Title: Pentose

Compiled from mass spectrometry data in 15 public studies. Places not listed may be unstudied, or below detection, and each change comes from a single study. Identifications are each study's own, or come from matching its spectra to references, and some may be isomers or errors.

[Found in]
- blood serum (Homo sapiens) | 2 studies
- embryo (Anopheles gambiae) | 1 study
- abdomen (Apis mellifera) | 1 study
- cultured cells (Auxenochlorella pyrenoidosa) | 1 study
- rumen fluid (Bos taurus) | 1 study
- liver (Homo sapiens) | 1 study
- urine (Homo sapiens) | 1 study
- blood plasma (Mus musculus) | 1 study
- leaf (Nicotiana tabacum) | 1 study
- cultured cells (Nostoc sp.) | 1 study
- leaf (Pisum sativum) | 1 study
- root (Prunus mume with Prunus persica) | 1 study
- root (Prunus mume) | 1 study
- grassland soil (microbial community) | 1 study

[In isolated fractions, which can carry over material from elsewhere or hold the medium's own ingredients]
- cultured cells, culture medium (Saccharomyces cerevisiae) | 1 study

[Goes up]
- Auxenochlorella pyrenoidosa cells from 60-day co-cultures with lake-water bacteria; low florfenicol vs none, both with PLA microplastics: 2.2x (n=3)
- embryos laid by blood-fed Anopheles gambiae females; 36-38 h vs 4-6 h after laying, dsGFP control embryos: 2.9x (n=3)
- topsoil (0–10 cm) from field plots of a grassland plant-exclusion experiment; bare (plant exclusion) vs vegetated grassland: 1.7x (n=7)